== PC 15:0_18:1 ==

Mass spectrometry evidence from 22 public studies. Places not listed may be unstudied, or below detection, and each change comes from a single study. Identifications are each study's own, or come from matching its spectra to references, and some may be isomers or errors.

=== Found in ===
- blood serum (Homo sapiens) [5 studies]
- blood serum (Mus musculus) [3 studies]
- blood plasma (Bos taurus) [2 studies]
- blood plasma (Homo sapiens) [2 studies]
- HCT116 cells (Homo sapiens) [1 study]
- SH-SY5Y cells (Homo sapiens) [1 study]
- breast cancer cell lines (Homo sapiens) [1 study]
- skeletal muscle (Mus musculus) [1 study]
- colon (Mus musculus) [1 study]
- C2C12 cells (Mus musculus) [1 study]
- liver (Mus musculus) [1 study]
- milk (Mus musculus) [1 study]
- retina (Mus musculus) [1 study]
- blood serum (Rattus norvegicus) [1 study]

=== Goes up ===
- fatal vs asymptomatic COVID-19 — serum of adult COVID-19 patients without major comorbidities — 2x (n=16)

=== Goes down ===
- female vs male, both XX sex chromosomes — liver of mice — 1.5x (n=10)